**gamma-Glu-Cit**

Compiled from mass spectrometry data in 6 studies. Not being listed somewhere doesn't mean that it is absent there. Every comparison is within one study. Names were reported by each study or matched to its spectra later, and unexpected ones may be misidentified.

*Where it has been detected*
  blood plasma (Homo sapiens)	3 studies
  blood serum (Mus musculus)	1 study
  blood serum (Rattus norvegicus)	1 study
  heart (Sus scrofa)	1 study

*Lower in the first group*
  human EDTA blood plasma from adults in HLA-identical sibling stem cell transplant pairs; acute GVHD onset vs no GVHD (day 90), allogeneic stem cell transplant recipients: 2.1x (n=26)
  human EDTA blood plasma from adults in HLA-identical sibling stem cell transplant pairs; transplant recipients without GVHD (day 90) vs healthy sibling donors: 2.1x (n=30)
  human EDTA blood plasma from adults in HLA-identical sibling stem cell transplant pairs; transplant recipients at acute GVHD onset vs healthy sibling donors: 4.8x (n=26)
  blood plasma of adults; primary tolerant transplant recipients vs their healthy sibling donors: 1.7x (n=18)